## PS 34:1

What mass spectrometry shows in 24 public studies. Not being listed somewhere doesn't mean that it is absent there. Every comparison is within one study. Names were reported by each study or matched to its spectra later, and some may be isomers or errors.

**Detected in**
* cultured cells (Saccharomyces cerevisiae) [2 studies]
* lung (Canis lupus familiaris) [1 study]
* lung (Canis lupus familiaris with Toxocara canis) [1 study]
* CHO-K1 cells (Cricetulus griseus) [1 study]
* foreskin fibroblasts (Homo sapiens) [1 study]
* MDA-MB-468 cells (Homo sapiens) [1 study]
* skeletal muscle (Homo sapiens) [1 study]
* heart left ventricle (Homo sapiens) [1 study]
* urine (Homo sapiens) [1 study]
* N/TERT-1 cells (Homo sapiens) [1 study]
* esophageal squamous cell carcinoma cells (Homo sapiens) [1 study]
* brain organoids (Homo sapiens) [1 study]
* OVCAR-8 cells (Homo sapiens) [1 study]
* monocyte-derived macrophages (Homo sapiens with Mycobacterium tuberculosis) [1 study]
* gastrocnemius muscle (Mus musculus) [1 study]
* spleen B cells (Mus musculus) [1 study]
* hepatocytes (Mus musculus) [1 study]
* heart (Mus musculus) [1 study]
* inner ear (Mus musculus) [1 study]
* brown adipose tissue (Mus musculus) [1 study]
* liver (Mus musculus) [1 study]
* testis (Mytilus edulis) [1 study]
* cultured cells (Schizosaccharomyces pombe) [1 study]

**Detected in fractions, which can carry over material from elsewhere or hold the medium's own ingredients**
* SK-N-SH cells, virions (Tick-borne encephalitis virus with Homo sapiens) [1 study]

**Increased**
* cwh43 G753R mutant vs wild type — Schizosaccharomyces pombe cells — 1.6× (n=4)

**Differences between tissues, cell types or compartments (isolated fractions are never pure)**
* ovary vs testis — Mytilus edulis — 9.9× lower (n=43)